Title: Lactobacillic acid

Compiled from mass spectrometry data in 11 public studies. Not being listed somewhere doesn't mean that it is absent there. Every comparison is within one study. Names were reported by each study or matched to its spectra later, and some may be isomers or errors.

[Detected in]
* feces (Homo sapiens); 3 studies
* blood plasma (Homo sapiens); 2 studies
* feces (Mus musculus); 2 studies
* blood serum (Homo sapiens); 1 study
* cecal contents (Mus musculus); 1 study
* cecal content (Rattus norvegicus); 1 study
* cultured cells (Zymomonas mobilis); 1 study
* supragingival dental plaque (microbial community with Homo sapiens); 1 study

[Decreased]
* antibiotic treatment vs untreated, in feces of female C57BL/6J mice: 6.3x (n=8)